== Visceral fat metabolites in wild-type and NQO1-transgenic mice on standard or high-fat diet ==

Male C57BL/6J mice, either wild type or carrying a CMV-driven rat NQO1 transgene, were fed a standard grain-based chow or a purified high-fat diet before visceral white adipose tissue was collected after fasting and refeeding. NQO1 is a cytosolic flavoenzyme induced by the Nrf2 stress-response pathway that reduces quinones and regenerates NAD+. Metabolites were surveyed by untargeted liquid chromatography–tandem mass spectrometry.

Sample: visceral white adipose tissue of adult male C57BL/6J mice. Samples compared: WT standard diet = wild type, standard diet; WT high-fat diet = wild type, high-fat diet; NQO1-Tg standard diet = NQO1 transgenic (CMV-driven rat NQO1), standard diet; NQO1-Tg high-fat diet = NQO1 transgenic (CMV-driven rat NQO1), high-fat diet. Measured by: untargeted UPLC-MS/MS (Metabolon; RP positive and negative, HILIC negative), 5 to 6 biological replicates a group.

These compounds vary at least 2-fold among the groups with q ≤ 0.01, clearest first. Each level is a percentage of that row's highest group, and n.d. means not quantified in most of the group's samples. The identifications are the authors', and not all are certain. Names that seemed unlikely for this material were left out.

Lauric acid | WT standard diet = 3, WT high-fat diet = 77, NQO1-Tg standard diet = 2, NQO1-Tg high-fat diet = 100
Cer 32:1;O2 | WT standard diet = 9, WT high-fat diet = 99, NQO1-Tg standard diet = 8, NQO1-Tg high-fat diet = 100
FA 12:1 | WT standard diet = 9, WT high-fat diet = 59, NQO1-Tg standard diet = 7, NQO1-Tg high-fat diet = 100
SM 18:1;O2/14:0 or SM 16:1;O2/16:0 | WT standard diet = 14, WT high-fat diet = 92, NQO1-Tg standard diet = 13, NQO1-Tg high-fat diet = 100
CAR 12:0 | WT standard diet = 4, WT high-fat diet = 100, NQO1-Tg standard diet = 5, NQO1-Tg high-fat diet = 62
Myristic acid | WT standard diet = 12, WT high-fat diet = 66, NQO1-Tg standard diet = 14, NQO1-Tg high-fat diet = 100
PC 14:0_16:0 | WT standard diet = 8, WT high-fat diet = 100, NQO1-Tg standard diet = 9, NQO1-Tg high-fat diet = 91
MG 14:0 | WT standard diet = 8, WT high-fat diet = 100, NQO1-Tg standard diet = 15, NQO1-Tg high-fat diet = 76
FA 14:1 | WT standard diet = 19, WT high-fat diet = 66, NQO1-Tg standard diet = 24, NQO1-Tg high-fat diet = 100
DG 18:2_18:3 | WT standard diet = 70, WT high-fat diet = 11, NQO1-Tg standard diet = 100, NQO1-Tg high-fat diet = 14
DG 18:2_18:2 | WT standard diet = 59, WT high-fat diet = 10, NQO1-Tg standard diet = 100, NQO1-Tg high-fat diet = 10
Capric acid | WT standard diet = 16, WT high-fat diet = 70, NQO1-Tg standard diet = 17, NQO1-Tg high-fat diet = 100
Trimethylamine N-oxide | WT standard diet = 53, WT high-fat diet = 18, NQO1-Tg standard diet = 100, NQO1-Tg high-fat diet = 8
DG 14:0_18:1 or DG 16:0_16:1 | WT standard diet = 19, WT high-fat diet = 100, NQO1-Tg standard diet = 22, NQO1-Tg high-fat diet = 86
PC 14:0_20:4 | WT standard diet = 9, WT high-fat diet = 88, NQO1-Tg standard diet = 9, NQO1-Tg high-fat diet = 100
2-Hydroxyglutaric acid | WT standard diet = 29, WT high-fat diet = 99, NQO1-Tg standard diet = 35, NQO1-Tg high-fat diet = 100
DG 14:0_18:2 | WT standard diet = 24, WT high-fat diet = 100, NQO1-Tg standard diet = 27, NQO1-Tg high-fat diet = 88
3-Hydroxydodecanoic acid | WT standard diet = 32, WT high-fat diet = 66, NQO1-Tg standard diet = 24, NQO1-Tg high-fat diet = 100
3-Hydroxybutyric acid | WT standard diet = 31, WT high-fat diet = 91, NQO1-Tg standard diet = 36, NQO1-Tg high-fat diet = 100
3-Hydroxyoctanoic acid | WT standard diet = 21, WT high-fat diet = 86, NQO1-Tg standard diet = 25, NQO1-Tg high-fat diet = 100
PC 18:2_18:3 | WT standard diet = 78, WT high-fat diet = 22, NQO1-Tg standard diet = 100, NQO1-Tg high-fat diet = 26
PE 18:2_18:2 | WT standard diet = 100, WT high-fat diet = 23, NQO1-Tg standard diet = 97, NQO1-Tg high-fat diet = 30
2-Oxoglutaric acid | WT standard diet = 18, WT high-fat diet = 100, NQO1-Tg standard diet = 17, NQO1-Tg high-fat diet = 78
DG 32:1 | WT standard diet = 25, WT high-fat diet = 100, NQO1-Tg standard diet = 31, NQO1-Tg high-fat diet = 96
PE 18:1_22:6 | WT standard diet = 77, WT high-fat diet = 34, NQO1-Tg standard diet = 100, NQO1-Tg high-fat diet = 37
CAR 14:0 | WT standard diet = 22, WT high-fat diet = 100, NQO1-Tg standard diet = 27, NQO1-Tg high-fat diet = 85
PE P-16:0/18:1 | WT standard diet = 100, WT high-fat diet = 46, NQO1-Tg standard diet = 96, NQO1-Tg high-fat diet = 38
3-Hydroxydecanoic acid | WT standard diet = 30, WT high-fat diet = 60, NQO1-Tg standard diet = 29, NQO1-Tg high-fat diet = 100
DG 18:1_18:2 | WT standard diet = 80, WT high-fat diet = 32, NQO1-Tg standard diet = 100, NQO1-Tg high-fat diet = 31
CAR 6:0;OH | WT standard diet = 37, WT high-fat diet = 77, NQO1-Tg standard diet = 40, NQO1-Tg high-fat diet = 100
PC 18:2_18:2 | WT standard diet = 88, WT high-fat diet = 35, NQO1-Tg standard diet = 100, NQO1-Tg high-fat diet = 41
1,5-Anhydroglucitol | WT standard diet = 99, WT high-fat diet = 46, NQO1-Tg standard diet = 100, NQO1-Tg high-fat diet = 48
delta-Tocopherol | WT standard diet = 94, WT high-fat diet = 37, NQO1-Tg standard diet = 100, NQO1-Tg high-fat diet = 35
CAR 3:0 | WT standard diet = 100, WT high-fat diet = 79, NQO1-Tg standard diet = 85, NQO1-Tg high-fat diet = 36
Homocitrulline | WT standard diet = 72, WT high-fat diet = 46, NQO1-Tg standard diet = 100, NQO1-Tg high-fat diet = 34
SM 37:1;O2 | WT standard diet = 95, WT high-fat diet = 43, NQO1-Tg standard diet = 100, NQO1-Tg high-fat diet = 50
PE P-18:0/18:2 | WT standard diet = 100, WT high-fat diet = 37, NQO1-Tg standard diet = 86, NQO1-Tg high-fat diet = 35
CAR 4:0;OH | WT standard diet = 43, WT high-fat diet = 93, NQO1-Tg standard diet = 61, NQO1-Tg high-fat diet = 100
PC 18:0_20:4 | WT standard diet = 40, WT high-fat diet = 90, NQO1-Tg standard diet = 55, NQO1-Tg high-fat diet = 100
PE P-16:0/18:2 | WT standard diet = 100, WT high-fat diet = 38, NQO1-Tg standard diet = 86, NQO1-Tg high-fat diet = 45
Palmitoleoyl ethanolamide | WT standard diet = 44, WT high-fat diet = 86, NQO1-Tg standard diet = 39, NQO1-Tg high-fat diet = 100
Tetradecanedioic acid | WT standard diet = 50, WT high-fat diet = 98, NQO1-Tg standard diet = 47, NQO1-Tg high-fat diet = 100
Sedoheptulose 7-phosphate | WT standard diet = 43, WT high-fat diet = 78, NQO1-Tg standard diet = 51, NQO1-Tg high-fat diet = 100
PE 18:1_18:2 | WT standard diet = 100, WT high-fat diet = 47, NQO1-Tg standard diet = 95, NQO1-Tg high-fat diet = 47
3-Hydroxyisobutyric acid | WT standard diet = 96, WT high-fat diet = 81, NQO1-Tg standard diet = 100, NQO1-Tg high-fat diet = 45
SM 18:2;O2/18:1 | WT standard diet = 94, WT high-fat diet = 45, NQO1-Tg standard diet = 100, NQO1-Tg high-fat diet = 50

Diet dominates the pattern in both genotypes. Lauric, capric and myristic acids, and lipids carrying 12:0 or 14:0 chains, peak in the high-fat groups, together with ketone body 3-hydroxybutyrate and 3-hydroxy fatty acids. Most other lipids carrying linoleoyl (18:2) chains peak on the chow diet. Much of this likely mirrors the different fatty-acid makeup of the two diets rather than changes in tissue synthesis.